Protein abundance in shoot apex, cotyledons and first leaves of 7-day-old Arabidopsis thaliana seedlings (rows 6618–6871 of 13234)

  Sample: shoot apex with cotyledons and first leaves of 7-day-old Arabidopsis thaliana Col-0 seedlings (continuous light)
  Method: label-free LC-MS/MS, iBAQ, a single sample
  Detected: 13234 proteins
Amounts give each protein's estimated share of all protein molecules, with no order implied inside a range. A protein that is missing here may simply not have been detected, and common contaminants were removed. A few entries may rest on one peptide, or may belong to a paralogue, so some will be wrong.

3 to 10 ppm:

| gene | protein |
| --- | --- |
| 5MMP | Metalloendoproteinase 5-MMP |
| ABCI17 | ABC transporter I family member 17 |
| AHL4 | AT-hook motif nuclear-localized protein 4 |
| AKR4C11 | Aldo-keto reductase family 4 member C11 |
| ALKBH1A | DNA N(6)-methyladenine demethylase ALKBH1A |
| AMT1-1 | Ammonium transporter 1 member 1 |
| AMT2 | Ammonium transporter 2 |
| AMY1 | Alpha-amylase 1 |
| AOX1B | Ubiquinol oxidase 1b, mitochondrial |
| APO2 | APO protein 2, chloroplastic |
| At1g06070 | BZIP domain-containing protein |
| At1g06510 | Uncharacterized protein |
| At1g06790 | DNA-directed RNA polymerase subunit |
| At1g09800 | tRNA pseudouridine synthase |
| At1g10850 | Receptor-kinase isolog |
| At1g12830 | F13K23.8 protein |
| At1g14060 | (thale cress) hypothetical protein |
| AT1G14130 |  |
| At1g14910 | Putative clathrin assembly protein At1g14910 |
| At1g15860 | Defective in cullin neddylation protein |
| At1g16560 | Post-GPI attachment to proteins factor 3 |
| At1g20540 | Transducin/WD40 repeat-like superfamily protein |
| At1g23460 | endo-polygalacturonase |
| At1g27100 | (thale cress) hypothetical protein |
| At1g32730 | Electron carrier/iron ion-binding protein |
| At1g45150 | Alpha-1,6-mannosyl-glycoprotein 2-beta-N-acetylglucosaminyltransferase |
| At1g48170 | Proteasome assembly chaperone |
| At1g51310 | tRNA-5-taurinomethyluridine 2-sulfurtransferase |
| At1g55360 | Uncharacterized protein At1g55360 |
| At1g60730 | Probable aldo-keto reductase 5 |
| At1g65295 | Ubiquitin carboxyl-terminal hydrolase |
| AT1G67580 |  |
| AT1G67890 |  |
| At1g71240 | Chromosome-partitioning protein, putative (DUF639) |
| At1g71900 | Probable magnesium transporter NIPA4 |
| At1g72090 | Threonylcarbamoyladenosine tRNA methylthiotransferase |
| At1g72170 | MICOS complex subunit Mic10 |
| At1g76060 | Uncharacterized protein At1g76060 |
| At1g77260 | Probable methyltransferase PMT10 |
| At2g03480 | Probable methyltransferase PMT5 |
| At2g15240 | At2g15240/F15A23.2 |
| At2g18850 | Uncharacterized protein At2g18850 |
| At2g23370 | Cyclin delta-3 |
| At2g25730 | Zinc finger FYVE domain protein |
| At2g27385 | At2g27385 |
| At2g28600 | DEAD/DEAH-box helicase domain-containing protein |
| At2g29310 | Tropinone reductase homolog At2g29310 |
| At2g34357 | ARM repeat superfamily protein |
| At2g34570 | Uncharacterized protein At2g34570 |
| At2g35260 | CAAX prenyl protease 2/Lysostaphin resistance protein A-like domain-containing protein |
| At2g39725 | (thale cress) hypothetical protein |
| At2g41120 | DUF309 domain-containing protein |
| At2g44200 | At2g44200/F6E13.34 |
| At2g46420 | At2g46420/F11C10.11 |
| At2g46915 | DUF3754 family protein, putative (DUF3754) |
| At2g47440 | Uncharacterized protein |
| AT3G01740 |  |
| At3g02320 | tRNA (guanine(26)-N(2))-dimethyltransferase 2 |
| At3g05190 | Branched-chain-amino-acid aminotransferase-like protein 1 |
| At3g06035 | Uncharacterized GPI-anchored protein At3g06035 |
| At3g08960 | ARM repeat superfamily protein |
| At3g09100 | mRNA guanylyltransferase |
| AT3G10630 | Glycosyltransferase |
| At3g11620 | Alpha/beta-Hydrolases superfamily protein |
| AT3G13670 |  |
| At3g16560 | Probable protein phosphatase 2C 40 |
| At3g17640 | Leucine-rich repeat-containing N-terminal plant-type domain-containing protein |
| At3g18230 | Uncharacterized protein At3g18230 |
| At3g19900 | AT3G19900 protein |
| At3g28750 | Uncharacterized protein |
| At3g42630 | Pentatricopeptide repeat-containing protein At3g42630 |
| AT3G44850 |  |
| At3g51890 | Clathrin light chain 3 |
| At3g54826 | DNL-type domain-containing protein |
| At3g55290 | (thale cress) hypothetical protein |
| At3g62330 | Zinc knuckle (CCHC-type) family protein |
| At3g62450 | (thale cress) hypothetical protein |
| At4g00755 | F-box protein At4g00755 |
| At4g01700 | Glycoside hydrolase family 19 catalytic domain-containing protein |
| At4g04614 | At4g04614 |
| At4g08960 | Serine/threonine-protein phosphatase 2A activator |
| At4g13400 | Uncharacterized protein AT4g13400 |
| At4g20330 | Transcription initiation factor IIE subunit beta |
| At4g22290 | (thale cress) hypothetical protein |
| At4g23500 | Pectin lyase-like superfamily protein |
| At4g23760 | CHCH domain-containing protein |
| At4g25180 | At4g25180 |
| At4g27270 | Probable NAD(P)H dehydrogenase (quinone) FQR1-like 1 |
| At4g27340 | tRNA (guanine(37)-N(1))-methyltransferase 2 |
| At4g27600 | Carbohydrate kinase-like protein |
| At4g28200 | Uncharacterized protein At4g28200 |
| At4g31930 | Mitochondrial glycoprotein family protein |
| At4g33180 | Alpha/beta-Hydrolases superfamily protein |
| At4g35320 | (thale cress) hypothetical protein |
| At4g35500 | non-specific serine/threonine protein kinase |
| At4g37310 | Cytochrome P450 like protein |
| At4g39420 | Spatacsin carboxy-terminus protein |
| At5g01110 | Pentatricopeptide repeat-containing protein At5g01110 |
| At5g02830 | Pentatricopeptide repeat-containing protein At5g02830, chloroplastic |
| AT5G05060 |  |
| At5g10060 | Uncharacterized protein At5g10060 |
| At5g15680 | (thale cress) hypothetical protein |
| At5g16210 | AT5g16210/T21H19_130 |
| At5g16950 | Uncharacterized protein |
| At5g17660 | tRNA (guanine(46)-N(7))-methyltransferase |
| At5g18460 | Neprosin PEP catalytic domain-containing protein |
| At5g19130 | GPI transamidase component family protein / Gaa1-like family protein |
| At5g19300 | At5g19300 |
| At5g20400 | (thale cress) hypothetical protein |
| At5g24810 | ABC1 family protein |
| At5g25590 | Uncharacterized protein |
| At5g44450 | Alpha N-terminal protein methyltransferase 1 |
| At5g45310 | AT5g45310/K9E15_9 |
| AT5G46840 |  |
| At5g47310 | (thale cress) hypothetical protein |
| AT5G47950 |  |
| At5g50150 | AT5G50150 protein |
| AT5G50340 |  |
| At5g50840 | Alpha-taxilin-like protein |
| At5g51840 | RAB6-interacting golgin |
| At5g52620 | Putative F-box protein At5g52620 |
| At5g58020 | (thale cress) hypothetical protein |
| At5g64830 | Programmed cell death protein 2 C-terminal domain-containing protein |
| At5g65205 | AT5g10050/T31P16_40 |
| At5g66150 | Probable alpha-mannosidase At5g66150 |
| At5g66230 | Chalcone-flavonone isomerase family protein |
| B3GALT4 | Probable beta-1,3-galactosyltransferase 4 |
| BCAT6 | Branched-chain-amino-acid aminotransferase 6 |
| BHLH3 | Transcription factor bHLH3 |
| CAR11 | Protein C2-DOMAIN ABA-RELATED 11 |
| CBC1 | Serine/threonine-protein kinase 54 |
| CCR4-6 | Carbon catabolite repressor protein 4 homolog 6 |
| CCS | Copper chaperone for superoxide dismutase, chloroplastic/cytosolic |
| CER1 | Very-long-chain aldehyde decarbonylase CER1 |
| CLAMT | Carlactonoate CLA methyltransferase |
| CLC-G | Putative chloride channel-like protein CLC-g |
| CLPB4 | Chaperone protein ClpB4, mitochondrial |
| CLT2 | Protein CLT2, chloroplastic |
| CNTE1 | Acyl-CoA hydrolase 1 |
| CPK13 | Calcium-dependent protein kinase 13 |
| CPSF30 | 30-kDa cleavage and polyadenylation specificity factor 30 |
| CRK40 | Cysteine-rich receptor-like protein kinase 40 |
| CRS2B | Chloroplastic group IIB intron splicing facilitator CRS2-B, chloroplastic |
| CSU2 | Protein COP1 SUPPRESSOR 2 |
| CSY1 | Citrate synthase 1, peroxisomal |
| CYP95 | Peptidyl-prolyl cis-trans isomerase CYP95 |
| DET2 | Steroid 5-alpha-reductase DET2 |
| DMS3 | Protein DEFECTIVE IN MERISTEM SILENCING 3 |
| DRB1 | Double-stranded RNA-binding protein 1 |
| DTX40 | Protein DETOXIFICATION 40 |
| EOL1 | Protein ENHANCER OF LHP1 1 |
| EPSIN3 | Clathrin interactor EPSIN 3 |
| EYA | Protein phosphatase EYA |
| FGT1 | Protein FORGETTER 1 |
| FIP2 | FH protein interacting protein FIP2 |
| FKGP | Bifunctional fucokinase/GDP-fucose pyrophosphorylase |
| FLZ6 | FCS-Like Zinc finger 6 |
| FTA | Protein farnesyltransferase/geranylgeranyltransferase type-1 subunit alpha |
| GIP1L | GBF-interacting protein 1-like |
| GK3 | Guanylate kinase 3, chloroplastic |
| GRIK1 | Serine/threonine-protein kinase GRIK1 |
| GSTU26 | Glutathione S-transferase U26 |
| HAKAI | E3 ubiquitin-protein ligase HAKAI homolog |
| HMA5 | Probable copper-transporting ATPase HMA5 |
| HMGB10 | High mobility group B protein 10 |
| HMGB9 | High mobility group B protein 9 |
| HRD1A | ERAD-associated E3 ubiquitin-protein ligase HRD1A |
| HRD1B | ERAD-associated E3 ubiquitin-protein ligase HRD1B |
| HSFA1D | Heat stress transcription factor A-1d |
| HSP21.7 | 21.7 kDa class VI heat shock protein |
| IRK | Probable LRR receptor-like serine/threonine-protein kinase IRK |
| KAKU4 | Protein KAKU4 |
| LARP1B | La-related protein 1B |
| LCV2 | Protein LIKE COV 2 |
| LDL1 | Lysine-specific histone demethylase 1 homolog 1 |
| M3KE1 | MAP3K epsilon protein kinase 1 |
| MAP65-6 | 65-kDa microtubule-associated protein 6 |
| MED25 | Mediator of RNA polymerase II transcription subunit 25 |
| MORF3 | Multiple organellar RNA editing factor 3, mitochondrial |
| MPK20 | Mitogen-activated protein kinase 20 |
| MRG1 | Protein MRG1 |
| MTPC4 | Metal tolerance protein C4 |
| MUB1 | Membrane-anchored ubiquitin-fold protein 1 |
| NEK5 | Serine/threonine-protein kinase Nek5 |
| NERD | Zinc finger CCCH domain-containing protein 19 |
| NHL2 | NDR1/HIN1-like protein 2 |
| NIFU5 | NifU-like protein 5, mitochondrial |
| NOF1 | Protein NUCLEOLAR FACTOR 1 |
| NPF1.2 | Protein NRT1/ PTR FAMILY 1.2 |
| NRPD4 | DNA-directed RNA polymerases IV and V subunit 4 |
| NRPE7 | DNA-directed RNA polymerase V subunit 7 |
| NUP107 | Nuclear pore complex protein NUP107 |
| NUP133 | Nuclear pore complex protein NUP133 |
| NUP93B | Nuclear pore complex protein NUP93B |
| OFUT35 | O-fucosyltransferase 35 |
| PAE5 | Pectin acetylesterase 5 |
| PAE9 | Pectin acetylesterase 9 |
| PAT13 | Probable protein S-acyltransferase 13 |
| PDIL1-5 | Protein disulfide isomerase-like 1-5 |
| PDP1 | PWWP domain-containing protein 1 |
| PER19 | Peroxidase 19 |
| PFC1 | Ribosomal RNA small subunit methyltransferase, chloroplastic |
| PFD5 | Prefoldin subunit 5 |
| PHL3 | Protein PHR1-LIKE 3 |
| PIP2-8 | Probable aquaporin PIP2-8 |
| PIRL6 | Plant intracellular Ras-group-related LRR protein 6 |
| PNG1 | Peptide-N(4)-(N-acetyl-beta-glucosaminyl)asparagine amidase |
| POLA | DNA polymerase alpha catalytic subunit |
| POLD1 | DNA polymerase delta catalytic subunit |
| PP2C67 | Probable protein phosphatase 2C 67 |
| PRA1A3 | PRA1 family protein A3 |
| PRP38 | Pre-mRNA-splicing factor 38 |
| PRP40C | Pre-mRNA-processing protein 40C |
| PTB | Polypyrimidine tract-binding protein homolog 1 |
| PUX9 | Plant UBX domain-containing protein 9 |
| RAF20 | RAF-like serine/threonine-protein kinase 20 |
| RBCS-3B | Ribulose bisphosphate carboxylase small subunit 3B, chloroplastic |
| RCF3 | RNA-binding KH domain-containing protein RCF3 |
| RDM4 | RNA-directed DNA methylation 4 |
| RGLG2 | E3 ubiquitin-protein ligase RGLG2 |
| RLP26 | Receptor like protein 26 |
| RLP29 | Receptor like protein 29 |
| RPT6B | 26S proteasome regulatory subunit 8 homolog B |
| RSA1 | Protein SHORT ROOT IN SALT MEDIUM 1 |
| RTNLB8 | Reticulon-like protein B8 |
| S-ACP-DES3 | Stearoyl-[acyl-carrier-protein] 9-desaturase 3, chloroplastic |
| S-ACP-DES6 | Stearoyl-[acyl-carrier-protein] 9-desaturase 6, chloroplastic |
| SAL3 | Probable 3'(2'),5'-bisphosphate nucleotidase 3 |
| SCC3 | Sister-chromatid cohesion protein 3 |
| SCI1 | Style cell-cycle inhibitor 1 |
| SFP1 | Sugar transporter ERD6-like 17 |
| SMC2-1 | Structural maintenance of chromosomes protein 2-1 |
| SNL2 | Paired amphipathic helix protein Sin3-like 2 |
| STR18 | Thiosulfate sulfurtransferase 18 |
| STY13 | Serine/threonine-protein kinase STY13 |
| SUVH3 | Histone-lysine N-methyltransferase, H3 lysine-9 specific SUVH3 |
| SWEETIE | Protein SWEETIE |
| SWI3B | SWI/SNF complex subunit SWI3B |
| SWI3C | SWI/SNF complex subunit SWI3C |
| TAF6 | Transcription initiation factor TFIID subunit 6 |
| TBL5 | Protein trichome birefringence-like 5 |
| TBP2 | TATA-box-binding protein 2 |
| TFIIB2 | Transcription initiation factor IIB-2 |
| THO7B | THO complex subunit 7B |
| TON1A | Protein TONNEAU 1a |
| TOPP4 | Serine/threonine-protein phosphatase PP1 isozyme 4 |
| TRB1 | Telomere repeat-binding factor 1 |
| TSC10A | 3-dehydrosphinganine reductase TSC10A |
| UBA2B | UBP1-associated protein 2B |
| UGT86A1 | UDP-glycosyltransferase 86A1 |
| VPS24-1 | Vacuolar protein sorting-associated protein 24 homolog 1 |
| WPP1 | WPP domain-containing protein 1 |
| XPO1B | Protein EXPORTIN 1B |
| ZDP | Polynucleotide 3'-phosphatase ZDP |